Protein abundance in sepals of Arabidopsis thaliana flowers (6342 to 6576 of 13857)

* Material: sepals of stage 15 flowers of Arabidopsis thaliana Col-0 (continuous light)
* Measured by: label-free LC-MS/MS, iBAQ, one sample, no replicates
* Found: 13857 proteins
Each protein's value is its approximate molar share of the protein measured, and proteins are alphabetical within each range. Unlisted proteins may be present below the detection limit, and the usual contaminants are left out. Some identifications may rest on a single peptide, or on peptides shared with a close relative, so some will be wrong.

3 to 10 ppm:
AAP2 (Amino acid permease 2) [Q38967]; ABA4 (Protein ABA DEFICIENT 4, chloroplastic) [Q8LFP9]; ABCG18 (ABC transporter G family member 18) [Q9M2V5]; ACP3 (Acyl carrier protein 3, chloroplastic) [P25702]; ADF12 (Actin-depolymerizing factor 12) [Q8LFH6]; AFPH2 (AFP homolog 2) [Q9SV55]; AIG2A (Protein AIG2 A) [P54121]; AIP2 (E3 ubiquitin-protein ligase AIP2) [Q8RXD3]; APO4 (APO protein 4, mitochondrial) [Q9LSZ0]; ASG2 (Protein ALTERED SEED GERMINATION 2) [Q94BQ3]; ASIL1 (Trihelix transcription factor ASIL1) [Q9SYG2]; At1g05070 (At1g05070/T7A14_6) [AT1G05070].
At1g06200 (Peptidase S24/S26A/S26B/S26C family protein) [AT1G06200]; At1g06500 (AT1G06500 protein) [AT1G06500]; At1g06510 (Uncharacterized protein) [AT1G06510]; At1g08220 (AT1G08220-like protein) [AT1G08220]; At1g09160 (Probable protein phosphatase 2C 5) [O80492]; At1g11480 (Eukaryotic translation initiation factor-like protein) [AT1G11480]; At1g12460 (Probable LRR receptor-like serine/threonine-protein kinase At1g12460) [C0LGE4]; At1g14270 (CAAX amino terminal protease family protein) [AT1G14270]; At1g14340 ((thale cress) hypothetical protein) [AT1G14340]; At1g18440 (Peptidyl-tRNA hydrolase, chloroplastic) [Q8GW64]; At1g19430 (Probable methyltransferase PMT28) [Q9LN50]; At1g21000 ((thale cress) hypothetical protein) [AT1G21000].
At1g21370 ((thale cress) hypothetical protein) [AT1G21370]; At1g22850 ((thale cress) hypothetical protein) [AT1G22850]; At1g27300 (F17L21.9) [AT1G27300]; At1g30440 (BTB/POZ domain-containing protein At1g30440) [Q9S9Q9]; At1g32460 (F5D14.24 protein) [AT1G32460]; At1g35220 (FAM91 carboxy-terminus protein) [AT1G35220]; AT1G45688; At1g48170 (Proteasome assembly chaperone) [AT1G48170]; At1g48950 (Uncharacterized protein) [AT1G48950]; AT1G50120; AT1G50950; At1g53440 (Probable LRR receptor-like serine/threonine-protein kinase At1g53440) [C0LGG9].
At1g53645 (Uncharacterized protein At1g53645) [AT1G53645]; At1g54530 (EF-hand domain-containing protein) [AT1G54530]; At1g54730 (Sugar transporter ERD6-like 5) [Q3ECP7]; At1g62630 (Probable disease resistance protein At1g62630) [Q9SI85]; At1g66900 ((thale cress) hypothetical protein) [AT1G66900]; At1g68220 (Aerobic coproporphyrinogen-III oxidase (DUF1218)) [AT1G68220]; At1g69680 ((thale cress) hypothetical protein) [AT1G69680]; At1g78260 (RNA-binding (RRM/RBD/RNP motifs) family protein) [AT1G78260]; At1g79080 (Pentatricopeptide repeat-containing protein At1g79080, chloroplastic) [A3KPF8]; AT1G80620; At2g03140 (Alpha/beta-Hydrolases superfamily protein) [AT2G03140]; At2g10950 (BSD domain-containing protein) [AT2G10950].
At2g16860 (Pre-mRNA-splicing factor SYF2) [AT2G16860]; At2g18630 (UPF0496 protein At2g18630) [Q56XQ0]; At2g19490 (DNA repair protein recA homolog 3, mitochondrial) [Q9ZUP2]; At2g19880 (ceramide glucosyltransferase) [AT2G19880]; At2g20010 (Gls protein (DUF810)) [AT2G20010]; At2g25270 (Uncharacterized protein At2g25270) [AT2G25270]; At2g25355 (Ribosomal RNA-processing protein 40) [AT2G25355]; At2g25670 ((thale cress) hypothetical protein) [AT2G25670]; At2g25730 (Zinc finger FYVE domain protein) [AT2G25730]; At2g39750 (Probable methyltransferase PMT11) [O22285]; At2g40110 (Protein yippee-like) [AT2G40110]; At2g43590 (Endochitinase At2g43590) [O24658].
At2g46320 (Mitochondrial substrate carrier family protein) [AT2G46320]; At2g46420 (At2g46420/F11C10.11) [AT2G46420]; At3g03080 (2-alkenal reductase [NAD(P)(+)]) [AT3G03080]; At3g04650 (AT3g04650/F7O18_13) [AT3G04650]; At3g04890 (AT3G04890 protein) [AT3G04890]; At3g05070 (At3g05070) [AT3G05070]; At3g05760 (AT3g05760/F10A16_5) [AT3G05760]; At3g09100 (mRNA guanylyltransferase) [AT3G09100]; At3g10570 (Putative cytochrome p450) [AT3G10570]; At3g14090 (Exocyst subunit Exo70 family protein) [AT3G14090]; At3g19740 (P-loop containing nucleoside triphosphate hydrolases superfamily protein) [AT3G19740]; At3g19870 (AP-5 complex subunit beta-like protein) [AT3G19870].
At3g23540 (Serine aminopeptidase S33 domain-containing protein) [AT3G23540]; At3g24040 (Glycosyltransferase) [AT3G24040]; At3g24570 (Peroxisomal membrane 22 kDa (Mpv17/PMP22) family protein) [AT3G24570]; At3g26580 ((thale cress) hypothetical protein) [AT3G26580]; At3g49140 (Uncharacterized protein At3g49140) [Q0WMN5]; At3g51580 ((thale cress) hypothetical protein) [AT3G51580]; AT3G53080; At3g54826 (DNL-type domain-containing protein) [AT3G54826]; AT3G56750; At3g57340 (J domain-containing protein) [AT3G57340]; AT3G58110; At3g60510 (3-hydroxyisobutyryl-CoA hydrolase-like protein 1, mitochondrial) [Q5XF59].
At3g61770 ((thale cress) hypothetical protein) [AT3G61770]; At3g62240 (Putative zinc-finger protein) [AT3G62240]; At3g62400 (Cytochrome c oxidase subunit 5C-2) [Q9LZQ0]; AT3G62650; At4g03150 (Uncharacterized protein) [AT4G03150]; At4g08960 (Serine/threonine-protein phosphatase 2A activator) [AT4G08960]; At4g16045 (TRAF-like superfamily protein) [AT4G16045]; At4g16765 (2-oxoglutarate (2OG) and Fe(II)-dependent oxygenase superfamily protein) [AT4G16765]; At4g23470 (PLAC8 family protein) [AT4G23470]; At4g25660 (At4g25660) [AT4G25660]; At4g25780 (SCP domain-containing protein) [AT4G25780]; At4g26550 (Vesicle transport protein) [AT4G26550].
At4g27720 (Molybdate-anion transporter) [AT4G27720]; At4g31570 (Nucleoporin) [AT4G31570]; At4g35500 (non-specific serine/threonine protein kinase) [AT4G35500]; At5g01460 (LIMR family protein At5g01460) [Q9M028]; At5g05400 (Putative disease resistance protein At5g05400) [Q9FLB4]; At5g11600 (Uncharacterized protein At5g11600) [AT5G11600]; At5g15270 (RNA-binding KH domain-containing protein) [AT5G15270]; At5g16060 (COX assembly mitochondrial protein) [AT5G16060]; At5g18940 (At5g18940) [AT5G18940]; At5g20200 (Nucleoporin-like protein) [AT5G20200]; At5g25040 (Probable folate-biopterin transporter 5) [F4KIL8]; At5g26330 (At5g26330) [AT5G26330].
At5g42660 (TOD1/MUCI70 glycosyltransferase-like domain-containing protein) [AT5G42660]; At5g50150 (AT5G50150 protein) [AT5G50150]; At5g51030 (Short-chain dehydrogenase/reductase) [AT5G51030]; AT5G54100; At5g54855 (AT1g27100/T7N9_16) [AT5G54855]; At5g57120 (Srp40 C-terminal domain-containing protein) [AT5G57120]; At5g61310 (Probable cytochrome c oxidase subunit 5C-3) [Q9FLK2]; At5g64090 (Hyccin) [AT5G64090]; At5g65910 (BSD domain-containing protein) [AT5G65910]; ATG6 (Beclin-1-like protein) [Q9M367]; ATG8F (Autophagy-related protein 8f) [Q8VYK7]; ATRPAC42 [AT1G60850].
AXY4 (Xyloglucan O-acetyltransferase 1) [O04523]; B'ETA (Serine/threonine protein phosphatase 2A 59 kDa regulatory subunit B' eta isoform) [Q9LU89]; BAC2 (Mitochondrial arginine transporter BAC2) [Q9CA93]; BET11 (Bet1-like SNARE 1-1) [Q9M2J9]; BI-1 (Bax inhibitor 1) [Q9LD45]; BRCC36A [AT1G80210]; CAMTA6 (Calmodulin-binding transcription activator 6) [Q9LSP8]; CAT8 (Cationic amino acid transporter 8, vacuolar) [Q9SHH0]; CBL1 (Calcineurin B-like protein 1) [O81445]; CHX19 (Cation/H(+) antiporter 19) [Q9LUN4]; CPK13 (Calcium-dependent protein kinase 13) [Q8W4I7]; CYP21-2 (Peptidyl-prolyl cis-trans isomerase CYP21-2) [Q8L8W5].
CYP23 (Peptidyl-prolyl cis-trans isomerase CYP23) [Q8LDR3]; CYP71A25 (Cytochrome P450 71A25) [Q9STK8]; CYP81D8 [AT4G37370]; DTX44 (Protein DETOXIFICATION 44, chloroplastic) [Q84K71]; ECA3 (Calcium-transporting ATPase 3, endoplasmic reticulum-type) [Q9SY55]; ECI1 (Enoyl-CoA delta isomerase 1, peroxisomal) [O04469]; EXPA13 (Expansin-A13) [Q9M9P0]; EXPA16 (Expansin-A16) [Q9M2S9]; FKBP42 (Peptidyl-prolyl cis-trans isomerase FKBP42) [Q9LDC0]; FLA14 (Fasciclin-like arabinogalactan protein 14) [Q9LTW9]; FLS2 (LRR receptor-like serine/threonine-protein kinase FLS2) [Q9FL28]; GAUT13 (Probable galacturonosyltransferase 13) [Q0WV13].
GCP2 (Gamma-tubulin complex component 2) [Q9C5H9]; GEK1 (D-aminoacyl-tRNA deacylase) [Q9ZPQ3]; GH3.3 (Indole-3-acetic acid-amido synthetase GH3.3) [O22190]; GILP (GSH-induced LITAF domain protein) [Q94CD4]; GN (ARF guanine-nucleotide exchange factor GNOM) [Q42510]; GRXC14 (Glutaredoxin-C14) [Q9LYC5]; HAB2 (Protein phosphatase 2C 7) [Q9LNP9]; HINT4 (Bifunctional adenosine 5'-phosphosulfate phosphorylase/adenylylsulfatase HINT4) [Q84VV6]; HIPP26 (Heavy metal-associated isoprenylated plant protein 26) [Q9SZN7]; HOS1 (E3 ubiquitin-protein ligase HOS1) [Q84JU6]; HSR4 (Protein HYPER-SENSITIVITY-RELATED 4) [Q8VZG2]; HVA22A (HVA22-like protein a) [Q9S7V4].
ILL3 (IAA-amino acid hydrolase ILR1-like 3) [O81641]; ILL6 (IAA-amino acid hydrolase ILR1-like 6) [Q8VYX0]; IREH1 (Probable serine/threonine protein kinase IREH1) [F4J6F6]; ITPK2 (Inositol-tetrakisphosphate 1-kinase 2) [O81893]; KOR (Endoglucanase 25) [Q38890]; LIG1 (DNA ligase 1) [Q42572]; LOG1 (Cytokinin riboside 5'-monophosphate phosphoribohydrolase LOG1) [Q8RUN2]; LPEAT2 (Lysophospholipid acyltransferase LPEAT2) [Q8S8S2]; LSM3A (Sm-like protein LSM3A) [Q9LMN4]; MAD1 (Mitotic spindle checkpoint protein MAD1) [Q9LTY1]; MED27 (Mediator of RNA polymerase II transcription subunit 27) [Q8RWM3]; MRPL11 [AT4G35490].
MTPC4 (Metal tolerance protein C4) [Q8H1G3]; MYOB1 (Myosin-binding protein 1) [F4HXQ7]; NAP1 (Protein NAP1) [Q5S2C4]; NPC1 (Non-specific phospholipase C1) [Q8L7Y9]; NPGR2 (Protein NPGR2) [Q66GN3]; NRPB7 (DNA-directed RNA polymerase II subunit 7) [P38421]; NRPB9A (DNA-directed RNA polymerases II, IV and V subunit 9A) [Q6NLH0]; NUDT11 (Nudix hydrolase 11) [Q8LET2]; NUP107 (Nuclear pore complex protein NUP107) [Q8L748]; NUP160 (Nuclear pore complex protein NUP160) [Q9C811]; NUP50B (Nuclear pore complex protein NUP50B) [Q9LW88]; NUP85 (Nuclear pore complex protein NUP85) [Q8RXH2].
OTU4 (OVARIAN TUMOR DOMAIN-containing deubiquitinating enzyme 4) [Q8LBZ4]; P67 (Pentatricopeptide repeat-containing protein At4g16390, chloroplastic) [Q8GWE0]; PAE6 (Pectin acetylesterase 6) [Q84JS1]; PDS5D (Sister chromatid cohesion protein PDS5 homolog D) [A8MRD9]; PER67 (Peroxidase 67) [Q9LVL2]; PEX19-2 (Peroxisome biogenesis protein 19-2) [Q94EI3]; PI4KA1 (Phosphatidylinositol 4-kinase alpha 1) [Q9SXA1]; PKP4 (Plastidial pyruvate kinase 4, chloroplastic) [Q9M3B6]; PLA2-DELTA (Phospholipase A2-delta) [Q8GV50]; PLDBETA1 (Phospholipase D beta 1) [P93733]; PLIM2B (LIM domain-containing protein PLIM2b) [Q1ECF5]; PME64 (Probable pectinesterase/pectinesterase inhibitor 64) [Q8L7Q7].
POT7 (Potassium transporter 7) [Q9FY75]; PPR336 (Small ribosomal subunit protein mS86 (rPPR1)) [Q8LE47]; PPRD2 (Polyprenal reductase 2) [Q9SI62]; PRA1A1 (PRA1 family protein A1) [Q9LZM7]; PRP38 (Pre-mRNA-splicing factor 38) [Q8LB54]; PSD (Exportin-T) [Q7PC79]; PUMP2 (Mitochondrial uncoupling protein 2) [Q9ZWG1]; QSOX2 (Sulfhydryl oxidase 2) [Q9ZU40]; RFS5 (Probable galactinol--sucrose galactosyltransferase 5) [Q9FND9]; RH7 (DEAD-box ATP-dependent RNA helicase 7) [Q39189]; RPS26A (Small ribosomal subunit protein eS26y) [P49206]; RRP46 (Exosome complex exonuclease RRP46 homolog) [Q9LX74].
SAC1 (Phosphatidylinositol-3-phosphatase SAC1) [Q7XZU3]; SBE3 (1,4-alpha-glucan-branching enzyme 3, chloroplastic/amyloplastic) [D2WL32]; SEC15A (Exocyst complex component SEC15A) [Q9LXX6]; SFC1 (Mitochondrial succinate-fumarate transporter 1) [Q9M038]; SGR1 (Magnesium dechelatase SGR1, chloroplastic) [O82741]; SIS [AT5G02020]; SLAH2 (S-type anion channel SLAH2) [Q9ASQ7]; SMU2 (Suppressor of mec-8 and unc-52 protein homolog 2) [O48713]; SNL6 (Paired amphipathic helix protein Sin3-like 6) [Q9XIK6]; SUC4 (Sucrose transport protein SUC4) [Q9FE59]; SWI3C (SWI/SNF complex subunit SWI3C) [Q9XI07]; SYN4 (Sister chromatid cohesion 1 protein 4) [Q8W1Y0].
SYP122 (Syntaxin-122) [Q9SVC2]; SYP81 (Syntaxin-81) [P59277]; TFCC (Tubulin-folding cofactor C) [Q9SMR2]; THO2 (THO complex subunit 2) [F4IAT2]; THO5B (THO complex subunit 5B) [F4K4J0]; TIC (Protein TIME FOR COFFEE) [Q94KE2]; TOM9-2 (Mitochondrial import receptor subunit TOM9-2) [Q9FNC9]; TYRAAT1 (Arogenate dehydrogenase 1, chloroplastic) [Q944B6]; TYW1 (S-adenosyl-L-methionine-dependent tRNA 4-demethylwyosine synthase) [Q8RXN5]; UDP-GALT1 (UDP-galactose transporter 1) [Q9C521]; UGT76E1 (UDP-glycosyltransferase 76E1) [Q9LTH3]; UKL1 (Uridine/cytidine kinase UKL1, chloroplastic) [Q9FKS0].
UTR6 (CMP-sialic acid transporter 3) [Q9C5H6]; VHA-B3 (V-type proton ATPase subunit B3) [Q8W4E2]; VPS15 (Serine/threonine-protein kinase VPS15) [Q9M0E5]; VPS20.2 (Vacuolar protein sorting-associated protein 20 homolog 2) [Q9FY89]; VRN1 (B3 domain-containing transcription factor VRN1) [Q8L3W1]; WIT1 (WPP domain-interacting tail-anchored protein 1) [Q8L7E5]; XPO1B (Protein EXPORTIN 1B) [F4IZR5].